## Serum metabolites of LPS-treated mice on a normal diet (positive-ion LC-MS)

Serum was collected from fasted mice fed a normal diet and treated with LPS, in a study of how diet-related gut flora changes relate to chronic inflammatory pain. The work focuses on deaminotyrosine, a microbial metabolite of flavonoids and tyrosine. Metabolites were surveyed by untargeted liquid chromatography-mass spectrometry in positive ion mode.

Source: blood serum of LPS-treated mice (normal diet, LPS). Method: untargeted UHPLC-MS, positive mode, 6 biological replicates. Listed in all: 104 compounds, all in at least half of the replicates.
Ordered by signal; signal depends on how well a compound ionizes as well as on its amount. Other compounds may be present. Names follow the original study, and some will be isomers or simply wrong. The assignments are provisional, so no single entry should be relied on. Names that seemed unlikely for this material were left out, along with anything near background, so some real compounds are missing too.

{"Rank": 1, "Compound": "PC 34:2"}
{"Rank": 2, "Compound": "LPC 18:0"}
{"Rank": 3, "Compound": "LPC 22:6"}
{"Rank": 4, "Compound": "PC 18:0_20:4"}
{"Rank": 5, "Compound": "PC 18:0_22:6"}
{"Rank": 6, "Compound": "LPC 18:1"}
{"Rank": 7, "Compound": "LPC 20:4"}
{"Rank": 8, "Compound": "PC 16:0_18:1"}
{"Rank": 9, "Compound": "PC 36:2"}
{"Rank": 10, "Compound": "PC 16:0_20:5"}
{"Rank": 11, "Compound": "LPC 16:1"}
{"Rank": 12, "Compound": "LPC 20:3"}
{"Rank": 13, "Compound": "Tryptophan"}
{"Rank": 14, "Compound": "LPC 17:0"}
{"Rank": 15, "Compound": "Phenylalanine"}
{"Rank": 16, "Compound": "PC O-16:0/20:4"}
{"Rank": 17, "Compound": "LPE 20:4"}
{"Rank": 18, "Compound": "LPE 18:2"}
{"Rank": 19, "Compound": "CAR 4:0"}
{"Rank": 20, "Compound": "CAR 2:0"}
{"Rank": 21, "Compound": "CAR 16:0"}
{"Rank": 22, "Compound": "CAR 18:1"}
{"Rank": 23, "Compound": "LPC 14:0"}
{"Rank": 24, "Compound": "Isoleucine"}
{"Rank": 25, "Compound": "PC 14:0_18:0"}
{"Rank": 26, "Compound": "LPC 20:2"}
{"Rank": 27, "Compound": "CAR 18:2"}
{"Rank": 28, "Compound": "LPC 15:0"}
{"Rank": 29, "Compound": "Choline"}
{"Rank": 30, "Compound": "Methionine"}
{"Rank": 31, "Compound": "LPC 22:5"}
{"Rank": 32, "Compound": "Carnitine"}
{"Rank": 33, "Compound": "LPE 18:0"}
{"Rank": 34, "Compound": "5-Aminovaleric acid betaine"}
{"Rank": 35, "Compound": "SPB 18:0;O2"}
{"Rank": 36, "Compound": "LPC P-18:0"}
{"Rank": 37, "Compound": "LPE 16:0"}
{"Rank": 38, "Compound": "LPE 20:5"}
{"Rank": 39, "Compound": "CAR 18:0"}
{"Rank": 40, "Compound": "PC O-16:0/18:2"}
{"Rank": 41, "Compound": "2-Methylbutyrylcarnitine"}
{"Rank": 42, "Compound": "LPE 18:1"}
{"Rank": 43, "Compound": "Creatine"}
{"Rank": 44, "Compound": "gamma-Glu-Leu"}
{"Rank": 45, "Compound": "CAR 14:0"}
{"Rank": 46, "Compound": "Valine"}
{"Rank": 47, "Compound": "CAR 6:0"}
{"Rank": 48, "Compound": "gamma-Glu-Phe"}
{"Rank": 49, "Compound": "Tyrosine"}
{"Rank": 50, "Compound": "CAR 3:0"}
{"Rank": 51, "Compound": "Pantothenic acid"}
{"Rank": 52, "Compound": "SM 18:1;O2/18:1"}
{"Rank": 53, "Compound": "Betaine"}
{"Rank": 54, "Compound": "Pyroglutamic acid"}
{"Rank": 55, "Compound": "Hippuric acid"}
{"Rank": 56, "Compound": "Stachydrine"}
{"Rank": 57, "Compound": "Arginine"}
{"Rank": 58, "Compound": "Proline"}
{"Rank": 59, "Compound": "Glutamine"}
{"Rank": 60, "Compound": "LPC 22:4"}
{"Rank": 61, "Compound": "CAR 12:0"}
{"Rank": 62, "Compound": "Cholic acid"}
{"Rank": 63, "Compound": "5'-Methylthioadenosine"}
{"Rank": 64, "Compound": "Adenosine"}
{"Rank": 65, "Compound": "CAR 8:0"}
{"Rank": 66, "Compound": "Kynurenine"}
{"Rank": 67, "Compound": "Cinnamoylglycine"}
{"Rank": 68, "Compound": "Biliverdin"}
{"Rank": 69, "Compound": "CAR 10:0"}
{"Rank": 70, "Compound": "Phenylpropionylglycine"}
{"Rank": 71, "Compound": "Glycerophosphocholine"}
{"Rank": 72, "Compound": "Nicotinamide"}
{"Rank": 73, "Compound": "Lysine"}
{"Rank": 74, "Compound": "LPE P-16:0"}
{"Rank": 75, "Compound": "Hexanoylglycine"}
{"Rank": 76, "Compound": "Indole-3-carboxaldehyde"}
{"Rank": 77, "Compound": "Corticosterone"}
{"Rank": 78, "Compound": "gamma-Glu-Val"}
{"Rank": 79, "Compound": "Sphingosine"}
{"Rank": 80, "Compound": "N1-Methyl-4-pyridone-3-carboxamide"}
{"Rank": 81, "Compound": "LPE 22:5"}
{"Rank": 82, "Compound": "Serotonin"}
{"Rank": 83, "Compound": "Creatinine"}
{"Rank": 84, "Compound": "Kynurenic acid"}
{"Rank": 85, "Compound": "Pyridoxal"}
{"Rank": 86, "Compound": "2-Aminoadipic acid"}
{"Rank": 87, "Compound": "Isovalerylglycine"}
{"Rank": 88, "Compound": "Histidine"}
{"Rank": 89, "Compound": "Trigonelline"}
{"Rank": 90, "Compound": "Trimethylamine N-oxide"}
{"Rank": 91, "Compound": "Equol"}
{"Rank": 92, "Compound": "4-Guanidinobutanoic acid"}
{"Rank": 93, "Compound": "Xanthurenic acid"}
{"Rank": 94, "Compound": "S1P"}
{"Rank": 95, "Compound": "Threonine"}
{"Rank": 96, "Compound": "Bilirubin"}
{"Rank": 97, "Compound": "3-Hydroxyanthranilic acid"}
{"Rank": 98, "Compound": "Uracil"}
{"Rank": 99, "Compound": "LPE P-18:0"}
{"Rank": 100, "Compound": "Indole-3-propionic acid"}
{"Rank": 101, "Compound": "4-Pyridoxic acid"}
{"Rank": 102, "Compound": "N-Acetylalanine"}
{"Rank": 103, "Compound": "Ornithine"}
{"Rank": 104, "Compound": "Sphinganine 1-phosphate"}

Phosphatidylcholines and lysophosphatidylcholines dominate, with PC 34:2 by far the strongest signal. A broad series of acylcarnitines from short to long chain is detected, together with amino acids and gut-derived compounds such as hippuric acid and indole-3-propionic acid.